Metabolite levels across organs and growth stages of Peucedanum praeruptorum (negative-mode LC-MS)

Peucedanum praeruptorum is an Apiaceae herb whose roots are used in traditional Chinese medicine for their coumarins. Roots, stems and leaves were sampled at the vegetative, flowering and fruiting stages, and flowers and fruits at their own stages. Methanol extracts were profiled by untargeted reverse-phase UPLC-MS/MS in negative ion mode.

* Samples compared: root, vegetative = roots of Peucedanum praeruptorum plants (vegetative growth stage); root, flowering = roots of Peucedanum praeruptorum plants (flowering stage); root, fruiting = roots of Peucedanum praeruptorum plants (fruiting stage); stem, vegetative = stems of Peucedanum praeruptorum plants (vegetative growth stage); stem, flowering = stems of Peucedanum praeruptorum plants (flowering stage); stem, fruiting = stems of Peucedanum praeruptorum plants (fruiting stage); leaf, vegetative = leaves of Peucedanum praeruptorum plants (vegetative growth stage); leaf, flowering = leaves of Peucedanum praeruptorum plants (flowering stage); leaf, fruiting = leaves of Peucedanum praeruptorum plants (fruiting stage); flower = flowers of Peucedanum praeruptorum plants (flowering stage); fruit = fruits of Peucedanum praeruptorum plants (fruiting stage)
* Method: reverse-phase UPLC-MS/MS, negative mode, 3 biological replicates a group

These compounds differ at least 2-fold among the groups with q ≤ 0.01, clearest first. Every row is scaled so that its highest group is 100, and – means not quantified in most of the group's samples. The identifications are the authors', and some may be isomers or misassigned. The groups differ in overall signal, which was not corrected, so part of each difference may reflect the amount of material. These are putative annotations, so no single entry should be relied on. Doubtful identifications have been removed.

Name,"root, vegetative","root, flowering","root, fruiting","stem, vegetative","stem, flowering","stem, fruiting","leaf, vegetative","leaf, flowering","leaf, fruiting",flower,fruit
Cryptochlorogenic acid,<1,<1,<1,3,4,5,66,54,100,66,10
Neochlorogenic acid,<1,<1,<1,<1,2,2,22,20,100,27,4
13-HODE,37,55,100,5,1,1,1,<1,<1,8,5
Tryptophan,26,100,69,87,20,71,12,2,6,56,46
2-Isopropylmalic acid,7,3,1,34,2,5,100,9,9,63,15
Azelaic acid,41,32,32,100,9,6,10,3,2,9,9
Caffeic acid,6,4,2,17,49,32,15,20,63,100,44
Phenylpyruvic acid,63,13,6,100,9,11,34,22,10,18,8
Nodakenin,5,1,1,9,5,2,12,17,6,100,20
Ribose,9,6,9,14,26,67,21,94,100,33,49
4-Hydroxybenzaldehyde,100,56,46,90,36,28,26,15,13,22,18
16-Hydroxyhexadecanoic acid,47,100,50,37,13,11,10,11,6,7,16
Uridine,75,41,14,100,26,15,24,13,12,28,18
Succinic acid,100,33,19,95,35,18,34,10,13,32,18
Mannitol,86,100,35,97,76,20,24,13,18,29,20
Pantothenic acid,39,38,27,100,26,25,28,18,14,45,46
Scopoletin,100,55,15,44,12,8,15,7,5,13,21
4-Hydroxybenzoic acid,27,23,22,100,17,15,44,12,13,20,20
Abscisic acid,100,66,15,21,16,18,16,15,15,30,15
Guanosine,73,20,24,69,29,26,57,55,41,94,100
Tyrosine,57,53,34,100,46,30,34,22,20,32,14
Citric acid,72,37,100,58,12,42,55,11,19,59,57
UDP-galactose,72,52,54,93,42,59,100,19,35,46,66

Cryptochlorogenic and neochlorogenic acids are near zero in roots and highest in fruiting-stage leaves. Conversely, 13-HODE and 16-hydroxyhexadecanoic acid are highest in roots. Many primary metabolites, such as succinic acid, uridine and tyrosine, are highest in vegetative-stage stems or roots and lower in older tissues.